## HexCer 18:1;O2/18:1

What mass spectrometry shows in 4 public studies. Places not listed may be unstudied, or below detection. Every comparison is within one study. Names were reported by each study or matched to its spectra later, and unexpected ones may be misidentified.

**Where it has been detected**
  HEK293T cells (Homo sapiens) — 1 study
  blood serum (Homo sapiens) — 1 study
  cerebral cortex (Homo sapiens) — 1 study
  blubber (Tursiops truncatus) — 1 study